## Root metabolite changes in zucchini (Cucurbita pepo) seedlings given hydrogen-rich water for one day (negative ion mode)

Zucchini seedlings were kept for one day in hydrogen-rich water carrying about 1,400 ppb dissolved H2, or in plain water, and their roots were profiled by widely targeted LC-MS/MS in negative-ion mode. Molecular hydrogen is reported to act as a gentle signalling molecule in plants, influencing redox balance and hormone pathways.

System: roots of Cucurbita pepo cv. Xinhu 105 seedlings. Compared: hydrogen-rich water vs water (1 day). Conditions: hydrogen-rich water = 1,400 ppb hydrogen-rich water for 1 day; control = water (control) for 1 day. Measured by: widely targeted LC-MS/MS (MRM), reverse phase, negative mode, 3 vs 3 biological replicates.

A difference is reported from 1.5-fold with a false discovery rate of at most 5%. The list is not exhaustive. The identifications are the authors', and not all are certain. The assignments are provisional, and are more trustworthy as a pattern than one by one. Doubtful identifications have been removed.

Of 115 compounds compared, 4 were higher and 8 lower in “hydrogen-rich water” than in “control”.

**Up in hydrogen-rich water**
Molecule	Factor	Consistent replicates
Jasmonic acid	3.1x	3/3
Jasmonoylisoleucine	3x	3/3
Isocucurbitacin D (tentative)	2.1x	3/3
9,10,13-TriHOME	1.5x	3/3

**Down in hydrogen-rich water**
Metabolite	Factor	Consistent replicates
LPG 18:1	3.1x	3/3
DGMG 18:2	2.2x	3/3
LPG 18:3	2x	3/3
DGMG 18:3 (tentative)	1.8x	3/3
LPG 18:2	1.7x	3/3
DGMG 18:1	1.7x	3/3
Aspartic acid	1.6x	3/3
LPG 16:0	1.5x	3/3

Few compounds shift on their own with hydrogen-rich water. Jasmonic acid and its active conjugate jasmonoyl-isoleucine both rise about threefold. Several phosphatidylglycerol-derived lysolipids and digalactosyl monoacylglycerols are lower.